# Lipids of small-intestinal mesenteric adipose tissue in wild-type Wuzhishan pigs

Mesenteric fat along the small intestine drains into the portal circulation and sits close to gut lymphatics. Samples came from fasted adult female wild-type Wuzhishan minipigs used as controls for APOE/LDLR double-knockout animals. Lipids were extracted with MTBE and measured by negative-ion C30 reversed-phase LC-MS.

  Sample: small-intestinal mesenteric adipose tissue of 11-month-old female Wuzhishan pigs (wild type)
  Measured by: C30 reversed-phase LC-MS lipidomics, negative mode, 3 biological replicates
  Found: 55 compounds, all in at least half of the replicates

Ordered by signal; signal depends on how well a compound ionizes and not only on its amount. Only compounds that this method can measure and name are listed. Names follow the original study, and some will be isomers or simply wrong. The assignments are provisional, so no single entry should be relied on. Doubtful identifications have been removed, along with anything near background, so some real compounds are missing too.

| Rank | Compound |
| --- | --- |
| 1 | Oleic acid |
| 2 | TG 18:0_18:1_18:1 |
| 3 | Arachidonic acid |
| 4 | Stearic acid |
| 5 | Docosapentaenoic acid |
| 6 | Palmitic acid |
| 7 | FA 20:2 |
| 8 | Cer 18:1;O2/24:0 |
| 9 | Gondoic acid |
| 10 | MG 18:0 |
| 11 | LPE 20:4 |
| 12 | Adrenic acid |
| 13 | LPC 18:2 |
| 14 | Cer 18:1;O2/18:0 |
| 15 | DG 18:1_18:1 |
| 16 | DG 16:1_18:1 |
| 17 | Cer 18:1;O2/16:0 |
| 18 | Cer 18:1;O2/22:0 |
| 19 | LPC 16:0 |
| 20 | MG 16:0 |
| 21 | DG 18:1_18:2 |
| 22 | PE P-18:1/22:6 |
| 23 | Cer 18:1;O2/23:0 |
| 24 | Cholesterol sulfate |
| 25 | DG 16:0_18:0 |
| 26 | LPC 18:1 |
| 27 | Cer 18:1;O2/20:0 |
| 28 | LPE 18:1 |
| 29 | LPE P-16:0 |
| 30 | PE P-18:0/20:5 |
| 31 | DG 18:0_18:1 |
| 32 | Palmitoleic acid |
| 33 | LPC 20:4 |
| 34 | Dihomo-gamma-linolenic acid |
| 35 | Cer 18:0;O2/16:0 |
| 36 | DG 18:0_18:0 |
| 37 | Gb3 18:1;O2/16:0 |
| 38 | PE P-18:0_20:4 |
| 39 | PE P-18:0/22:6 |
| 40 | HexCer 18:1;O2/16:0 |
| 41 | LPE 16:0 |
| 42 | Docosahexaenoic acid |
| 43 | Cer 18:0;O2/22:0 |
| 44 | PS 18:1_22:6 |
| 45 | LPE 22:4 |
| 46 | LPC 20:3 |
| 47 | PE 16:0_22:6 |
| 48 | LPC P-16:0 |
| 49 | LPC O-18:0 |
| 50 | LPI 20:4 |
| 51 | Myristic acid |
| 52 | FA 24:1 |
| 53 | PE P-16:0/16:1 |
| 54 | Behenic acid |
| 55 | Palmitoylethanolamide |